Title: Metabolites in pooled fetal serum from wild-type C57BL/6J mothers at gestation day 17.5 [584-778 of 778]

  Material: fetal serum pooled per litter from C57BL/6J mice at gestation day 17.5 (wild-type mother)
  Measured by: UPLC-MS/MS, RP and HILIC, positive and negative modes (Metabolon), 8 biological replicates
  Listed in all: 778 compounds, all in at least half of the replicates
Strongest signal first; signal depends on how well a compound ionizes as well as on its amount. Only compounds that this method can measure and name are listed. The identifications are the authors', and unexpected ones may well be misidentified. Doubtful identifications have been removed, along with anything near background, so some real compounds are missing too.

  gamma-Glutamyl-2-aminobutyric acid
  Pentonic acid (tentative)
  PI 18:0_18:2
  MG 16:1 (tentative)
  7alpha-Hydroxy-3-oxo-4-cholestenoic acid
  1-Methylhistidine
  CAR 22:4 (tentative)
  LPG 16:0 (tentative)
  5-Hydroxyindoleacetic acid [detected in 6 of 8]
  Indoxyl glucuronide
  3-Hydroxysuberic acid
  2,3-Dihydroxy-2-methylbutanoic acid
  5-Hydroxyhexanoic acid
  PE 18:2_20:4 (tentative)
  Succinoyltaurine
  Cholesterol sulfate
  CAR 22:5 (tentative) [detected in 7 of 8]
  N-Stearoyltaurine
  Octadecenedioic acid
  Phenylpyruvic acid
  N-Acetylglucosamine 6-phosphate
  N2-Acetyl-N6,N6-dimethyllysine
  PE 16:0_16:0 (tentative)
  2'-GMP (tentative) [detected in 7 of 8]
  3-Methylcrotonylglycine
  S1P
  CAR 24:0 (tentative)
  MG 22:6
  N-Acetylhistidine
  Cytidylyluridine (tentative)
  Carboxyethyl-GABA
  N-Acetylkynurenine
  CAR 18:0;DC (tentative)
  Uridylylcytidine (tentative)
  N-Linoleoyltaurine (tentative)
  Phenyl glucuronide
  PI 16:0_18:1 (tentative)
  5-HETE [detected in 6 of 8]
  N-Formylanthranilic acid
  3-Hydroxydodecanoic acid
  3-Hydroxypyridine sulfate
  2-Butenoylglycine
  Uridylyl-(3'-5')-uridine
  CAR 11:1 [detected in 7 of 8]
  3-Hydroxystearic acid
  Palmitoylethanolamide
  Cinnamoylglycine
  Pimeloylcarnitine or 3-Methyladipoylcarnitine [detected in 7 of 8]
  SM 18:0;O2/14:0 (tentative)
  Tetradecanedioic acid
  2-Aminooctanoic acid
  CAR 9:0
  Indole-3-propionic acid
  7-Hydroxycholesterol
  5-Methyl-2'-deoxycytidine
  Oleoyl ethanolamide
  DG 16:0_22:6 (tentative)
  Quinic acid [detected in 7 of 8]
  S-Adenosylhomocysteine
  Cer 35:1;O2 (tentative)
  Xylose [detected in 6 of 8]
  Cysteinesulfinic acid
  N-Acetyl-S-(3-hydroxypropyl)cysteine
  N-Acetyltyrosine
  HexCer 18:2;O2/23:0 (tentative) [detected in 7 of 8]
  Enterolactone sulfate
  Indole-3-carboxylic acid
  N-Acetylglucosamine 1-phosphate
  2-(4-Hydroxyphenyl)propionic acid
  3-Indoleglyoxylic acid
  Dihydrothymine
  CAR 22:0 (tentative)
  Sebacic acid
  Adenosine 2'-phosphate [detected in 4 of 8]
  Lanthionine [detected in 6 of 8]
  PI 16:0_18:2 [detected in 6 of 8]
  Undecanedioic acid
  N2,N5-Diacetylornithine
  Cer 32:1;O2 (tentative)
  NMN
  Oxindole-3-acetic acid
  2-Methoxyhydroquinone sulfate
  CMP-N-acetylneuraminic acid
  LPS 18:0 (tentative) [detected in 6 of 8]
  3-Hydroxyoctanoic acid
  PE P-16:0/18:2 (tentative) [detected in 6 of 8]
  Palmitoylcholine [detected in 7 of 8]
  Oxindole [detected in 7 of 8]
  Dodecanedioic acid
  LPG 18:0
  N-Acetylcitrulline
  Cer 18:0;O3/16:0
  HexCer 18:1;O2/23:1 or HexCer 17:1;O2/24:1 (tentative) [detected in 7 of 8]
  DG 16:0_20:4 (tentative) [detected in 7 of 8]
  Octadecanedioic acid [detected in 7 of 8]
  gamma-Glu-Cit (tentative) [detected in 6 of 8]
  FA 12:2 (tentative)
  Propionylglycine [detected in 7 of 8]
  Retinal [detected in 7 of 8]
  Pyrraline
  4-Acetylphenol sulfate
  alpha-CEHC [detected in 7 of 8]
  3-Hydroxyoctanoylglycine
  N-Palmitoleoyltaurine (tentative)
  Dihydroferulic acid sulfate
  LPS 16:0 (tentative)
  2-Hydroxyoctanoic acid
  Caffeic acid sulfate [detected in 6 of 8]
  Guanidoacetic acid
  S-Methylglutathione [detected in 7 of 8]
  Sucrose [detected in 7 of 8]
  Hydrocinnamic acid
  Sphinganine 1-phosphate [detected in 6 of 8]
  Indoleacrylic acid
  CAR 24:1 (tentative)
  FAD
  N2-Acetyllysine
  Dihydroorotic acid
  Phenylacetylcarnitine [detected in 5 of 8]
  N-Acetylhistamine
  Indoleacetylcarnitine (tentative) [detected in 4 of 8]
  3-Hydroxysebacic acid
  Uridylyl-(3'-5')-adenosine [detected in 7 of 8]
  PC P-16:0/18:2 (tentative) [detected in 4 of 8]
  2-Methylbutyrylglycine
  SM 39:2;O2 (tentative) [detected in 7 of 8]
  2-Keto-3-deoxygluconic acid [detected in 6 of 8]
  Pimelic acid [detected in 7 of 8]
  Decadienedioic acid (tentative) [detected in 7 of 8]
  FA 12:1;DC (tentative)
  CMPF
  Genistein sulfate (tentative)
  1-Methyl-5-imidazolelactic acid
  4-Ethylcatechol sulfate [detected in 5 of 8]
  4-Hydroxycinnamic acid [detected in 7 of 8]
  Biopterin
  3'-AMP [detected in 5 of 8]
  Oleoylcholine [detected in 6 of 8]
  MG 20:3
  Ribulose or Xylulose [detected in 6 of 8]
  N-Acetylpyrraline
  4-Methylcatechol sulfate
  MG 14:0 [detected in 5 of 8]
  2-Hydroxydecanedioic acid
  N-Myristoyltaurine (tentative) [detected in 7 of 8]
  FA 22:3 [detected in 5 of 8]
  4-Hydroxyhippuric acid
  3-Hydroxyphenylacetic acid sulfate [detected in 6 of 8]
  LPI 18:2 (tentative) [detected in 5 of 8]
  N2,N6-Diacetyllysine
  Catechol glucuronide
  Phenylacetic acid
  Anandamide [detected in 7 of 8]
  N-Acetyl-3-methylhistidine (tentative) [detected in 6 of 8]
  6-Hydroxyindole sulfate
  Heptadecanedioic acid [detected in 7 of 8]
  p-Cresol glucuronide (tentative)
  Docosahexaenoylcholine [detected in 5 of 8]
  2-Oxobutanoic acid [detected in 5 of 8]
  Daidzein [detected in 7 of 8]
  Gly-Val [detected in 4 of 8]
  Eicosanedioic acid [detected in 7 of 8]
  Daidzein 7-O-glucuronide
  Vanillactic acid [detected in 7 of 8]
  Linoleoylcholine (tentative) [detected in 5 of 8]
  2-Hydroxydecanoic acid [detected in 7 of 8]
  Stearoylcholine (tentative) [detected in 4 of 8]
  Picolinoylglycine
  Xanthurenic acid [detected in 6 of 8]
  Maltol sulfate [detected in 7 of 8]
  Phenylacetyltaurine [detected in 7 of 8]
  4-Allylphenol sulfate
  FMN [detected in 7 of 8]
  Androsterone sulfate [detected in 7 of 8]
  Salicyluric acid [detected in 6 of 8]
  2-Amino-p-cresol sulfate [detected in 5 of 8]
  Dihydrobiopterin [detected in 6 of 8]
  2-Furoylglycine [detected in 5 of 8]
  Hexanoyltaurine
  trans-2-Hexenoylglycine [detected in 5 of 8]
  MG 18:3 [detected in 5 of 8]
  Hydroquinone sulfate [detected in 6 of 8]
  SM 38:3;O2 (tentative) [detected in 4 of 8]
  Linoleoyl ethanolamide [detected in 6 of 8]
  Vanilloylglycine [detected in 6 of 8]
  2-Hydroxybehenic acid [detected in 6 of 8]
  Tetradecadienedioic acid (tentative) [detected in 6 of 8]
  Docosanedioic acid [detected in 4 of 8]
  Gentisic acid [detected in 4 of 8]
  Desaminotyrosine [detected in 4 of 8]
  Guanidinosuccinic acid [detected in 4 of 8]
  4-Acetylcatechol sulfate [detected in 5 of 8]
  3-Hydroxy-2-methylpyridine sulfate [detected in 4 of 8]
  Phenylacetylglutamine [detected in 4 of 8]
  Dopamine 3-O-sulfate [detected in 4 of 8]